**Small molecules in mature human milk (Homo sapiens) by HILIC LC-MS, negative ion mode**

Mature breast milk was donated by Chinese mothers at least two weeks after birth and stored frozen. Its small polar molecules were extracted with cold methanol, acetonitrile and water to remove proteins and some lipids. The extract was analysed by hydrophilic interaction chromatography and high-resolution mass spectrometry in negative ion mode. The milks of twelve kinds of livestock were profiled in the same way for comparison.

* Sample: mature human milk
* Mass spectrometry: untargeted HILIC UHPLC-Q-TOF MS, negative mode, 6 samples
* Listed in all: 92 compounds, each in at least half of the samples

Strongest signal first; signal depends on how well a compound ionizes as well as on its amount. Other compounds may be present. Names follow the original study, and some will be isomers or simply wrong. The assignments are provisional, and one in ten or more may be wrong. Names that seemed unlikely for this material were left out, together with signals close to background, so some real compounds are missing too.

* Oleic acid
* Linoleic acid
* Palmitic acid
* Citric acid
* Lauric acid
* FA 18:3
* Glutamic acid
* 2'-Fucosyllactose
* Palmitoleic acid
* Arachidonic acid
* Uridine
* Docosahexaenoic acid
* Capric acid
* Glycerophosphoethanolamine
* 6'-Sialyllactose
* Caprylic acid
* Stearic acid
* Taurine
* FA 20:1
* Myristoleic acid
* Adenine
* Uric acid
* Malic acid
* 2-Oxoglutaric acid
* Galactose
* CMP-N-acetylneuraminic acid
* Ketoleucine
* Glycerol 3-phosphate
* Pentadecanoic acid
* 2-Hydroxybutyric acid
* 2-Hydroxyisocaproic acid
* PI 38:4
* 2-Hydroxyglutaric acid
* Dehydroascorbic acid
* PS 16:0_18:1
* CMP
* Fucose
* Benzoic acid
* 3'-Galactosyllactose
* PE 32:1
* GDP-fucose
* Indoxyl sulfate
* PC 34:2
* Valine
* PI 36:2
* cis-Aconitic acid
* Serine
* Threonine
* N-Acetylneuraminic acid
* PC 36:3
* Kynurenic acid
* PS 18:0_18:2
* PI 16:0_18:1
* Hydroxyphenyllactic acid
* FA 13:0
* PC 36:4
* Isoleucine
* 3-Hydroxybutyric acid
* Cholesterol sulfate
* LPC 18:0
* PE 36:3
* Proline
* Pseudouridine
* PE P-16:0/20:4
* Deoxycytidine
* Phosphoethanolamine
* N-Acetylglutamic acid
* LPE 16:0
* Xanthine
* N2,N2-Dimethylguanosine
* PE 36:2
* Hypotaurine
* 6'-Sialyl-N-acetyllactosamine
* Deoxyinosine
* PI 38:5
* Pyridoxal
* Arachidic acid
* FA 24:1
* PE 36:4
* Ornithine
* 2-Phosphoglyceric acid
* UDP-glucuronic acid
* 3-Hydroxyoctanoic acid
* PC 34:3
* PE 38:5
* N-Acetylglucosamine
* PE 34:2
* Azelaic acid
* Dihydroxyacetone phosphate
* PS 18:0_20:4
* PC 32:2
* Isobutyrylglycine

Free long-chain fatty acids, led by oleic and linoleic acid, give the strongest signals, and medium-chain lauric, capric and caprylic acids also rank high. The human milk oligosaccharides 2'-fucosyllactose and 6'-sialyllactose rank near the top. 2'-fucosyllactose is made only by mothers with an active FUT2 (secretor) gene. Signal strength depends on how readily each compound ionizes, so ranks are not amounts, and some free fatty acids may come from fat breakdown during storage.